Title: Small molecules in dried peeled crown roots of kava (Piper methysticum) by GC-MS

Kava is a Pacific shrub whose roots are traditionally peeled and prepared as a sedating drink. Its neuroactive constituents are kavalactones, styrylpyrone-derived lactones such as kavain and dihydromethysticin that modulate GABA-A receptor signalling. Here dried crown roots of the noble cultivar Loa Leka from Fiji, more than three years old, had their outer peel removed, and acetone extracts were silylated and profiled by GC-MS with library-based annotation.

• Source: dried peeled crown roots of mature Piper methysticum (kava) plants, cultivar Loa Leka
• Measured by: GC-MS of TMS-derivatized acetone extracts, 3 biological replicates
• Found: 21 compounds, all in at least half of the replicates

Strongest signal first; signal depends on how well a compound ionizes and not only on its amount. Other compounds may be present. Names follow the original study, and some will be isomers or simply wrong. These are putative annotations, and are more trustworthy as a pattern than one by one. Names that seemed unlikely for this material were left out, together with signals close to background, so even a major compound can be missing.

1. Dihydromethysticin
2. Dihydrokavain
3. Yangonin
4. Bornyl cinnamate
5. Kavain
6. Desmethoxyyangonin
7. Flavokawain B
8. 5,7-Dimethoxyflavanone
9. 1-Cinnamoylpiperidine
10. Flavokawain A
11. Palmitic acid
12. 2',4-Dihydroxy-4',6'-dimethoxychalcone or Pinostrobin
13. 11-Methoxytetrahydroyangonin
14. 1-(m-Methoxycinnamoyl)pyrrolidine
15. Hispidin
16. Dihydroalatamide
17. 4',7-Di-O-methylnaringenin
18. Pipermethystine
19. Squalene
20. 3-Phenylpropanal
21. delta-Cadinol

Dihydromethysticin and dihydrokavain dominate the signal, followed by yangonin, bornyl cinnamate, kavain and desmethoxyyangonin. The chalcones flavokawain A and B and several flavanones make up a smaller, distinct class of phenylpropanoid-derived compounds.